## Metabolite levels in mucus over Peyer's patches along the Bactrian camel small intestine

Bactrian camels have Peyer's patches, the lymphoid aggregates that sample gut antigens, in the duodenum, jejunum and ileum. Mucus was swabbed from the surface of the patches in each segment of healthy camels, after rinsing away food, and analyzed by untargeted hydrophilic-interaction LC-MS in positive ion mode. The duodenum is where bile and pancreatic juice enter the intestine, so its luminal environment differs from the lower segments.

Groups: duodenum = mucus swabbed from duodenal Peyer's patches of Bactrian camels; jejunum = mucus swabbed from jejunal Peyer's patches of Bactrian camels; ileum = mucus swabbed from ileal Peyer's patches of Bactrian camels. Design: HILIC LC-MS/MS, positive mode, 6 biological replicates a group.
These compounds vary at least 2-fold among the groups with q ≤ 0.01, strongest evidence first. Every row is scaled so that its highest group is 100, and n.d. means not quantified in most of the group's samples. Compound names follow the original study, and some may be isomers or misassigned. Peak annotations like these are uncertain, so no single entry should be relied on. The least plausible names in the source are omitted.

| Molecule | duodenum | jejunum | ileum |
| --- | --- | --- | --- |
| Tyramine | 100 | <1 | <1 |
| CAR 3:0 | 100 | <1 | <1 |
| Glycocholic acid | 100 | <1 | 1 |
| Phosphocholine | 100 | 1 | 2 |
| CAR 4:0 | 100 | 5 | 4 |
| Nicotinamide | 4 | 89 | 100 |
| Ala-Gly | 100 | 6 | 8 |
| 7-Methylguanine | 7 | 76 | 100 |
| Ala-Leu | 100 | 6 | 11 |
| CAR 6:0 | 100 | 13 | 10 |

Most of the varying compounds peak in the duodenum: tyramine, short-chain acylcarnitines (C3, C4, C6), the conjugated bile acid glycocholic acid, phosphocholine and the dipeptides Ala-Gly and Ala-Leu. Nicotinamide and 7-methylguanine instead peak in the ileum, with the jejunum also high. Because the samples are surface mucus, part of these differences reflects bile and digesta in each segment and not only the patches themselves.